HexCer 18:1;O3/24:0;O

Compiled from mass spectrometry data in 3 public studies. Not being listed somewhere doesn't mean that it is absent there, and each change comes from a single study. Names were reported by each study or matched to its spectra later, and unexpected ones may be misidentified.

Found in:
- seed (Arabidopsis thaliana): 1 study
- seedling (Arabidopsis thaliana): 1 study
- seed (Chenopodium album): 1 study
- seed (Chenopodium formosanum): 1 study
- seed (Chenopodium quinoa): 1 study